## TG 18:1_40:6

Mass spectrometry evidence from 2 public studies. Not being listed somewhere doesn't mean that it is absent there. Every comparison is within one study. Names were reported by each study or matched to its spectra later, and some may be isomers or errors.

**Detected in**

breast cancer cell lines (Homo sapiens) | 1 study
EO771 cells (Mus musculus) | 1 study

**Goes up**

palmitoleic acid (5 µM, 2 days) vs DMSO — mouse EO771 breast cancer cells — 5.3x (n=3)